TG 16:0_18:1_20:4

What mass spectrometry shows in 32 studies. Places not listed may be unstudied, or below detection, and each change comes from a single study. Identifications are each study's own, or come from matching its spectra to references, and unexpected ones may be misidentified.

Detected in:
  liver (Mus musculus)	5 studies
  blood plasma (Homo sapiens)	2 studies
  blood serum (Homo sapiens)	2 studies
  blood plasma (Mus musculus)	2 studies
  coelomic fluid (Azumapecten farreri)	1 study
  kidney marrow (Danio rerio)	1 study
  HCT116 cells (Homo sapiens)	1 study
  iPSC-derived brain organoids (Homo sapiens)	1 study
  LIM1215 cells (Homo sapiens)	1 study
  HEC-1-B cells (Homo sapiens)	1 study
  urine (Homo sapiens)	1 study
  meningioma (Homo sapiens)	1 study
  OVCAR-8 cells (Homo sapiens)	1 study
  PANC-1 cells (Homo sapiens)	1 study
  SW1990 cells (Homo sapiens)	1 study
  skin (Mus musculus)	1 study
  C2C12 cells (Mus musculus)	1 study
  milk (Mus musculus)	1 study
  renal proximal tubule cells (Mus musculus)	1 study
  kidney (Mus musculus)	1 study
  brain (Mus musculus)	1 study
  testis (Mus musculus)	1 study
  retina (Mus musculus)	1 study
  skeletal muscle satellite cells (Ovis aries)	1 study
  left ventricle (Papio anubis)	1 study
  backfat (Sus scrofa)	1 study
  liver (Sus scrofa)	1 study

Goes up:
  HSV-1 infection (18 h) vs mock — GM-CSF bone marrow-derived dendritic cells from C57BL/6J mice — 2.3-fold (n=5)
  high-fat diet vs normal control chow — kidneys of 8-month-old female C57BL/6J mice — 1.8-fold (n=3)
  hepatocyte PGC-1α4 overexpression vs Alb-Cre control, females on MASLD diet — liver of female mice fed a high-fat, high-fructose, cholesterol-rich diet — 3.3-fold (n=10)
  hepatocyte PGC-1α4 overexpression vs Alb-Cre control, males on MASLD diet — liver of male mice fed a high-fat, high-fructose, cholesterol-rich diet — 4.1-fold (n=11)
  methionine-choline deficient diet vs control diet — liver of mice — 6.9-fold (n=6)
  MMD knockout vs non-targeting control — human OVCAR-8 ovarian carcinoma cells — 2.5-fold (n=3)
  ferrostatin-1 plus IKE vs IKE alone (24 h) — human SU-DHL-6 diffuse large B cell lymphoma cells — 2.1-fold (n=3)

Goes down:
  ECI2 overexpression vs negative control vector — human HCT116 colorectal cancer cells — 3.1-fold (n=3)
  JTC801 (3.5 µM, 12 h) vs untreated — human SW1990 pancreatic cancer cells — 2.8-fold (n=6)